# S-Carboxymethylcysteine

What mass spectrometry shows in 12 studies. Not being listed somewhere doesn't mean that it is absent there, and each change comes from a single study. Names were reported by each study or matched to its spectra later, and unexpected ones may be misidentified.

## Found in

- blood serum (Homo sapiens): 4 studies
- urine (Homo sapiens): 2 studies
- breast tumor (Homo sapiens): 1 study
- patient-derived xenograft tumor (Homo sapiens with Mus musculus): 1 study
- feces (Homo sapiens): 1 study
- blood serum (Mus musculus): 1 study
- striatum (Mus musculus): 1 study
- blood serum (Rattus norvegicus): 1 study
- heart (Sus scrofa): 1 study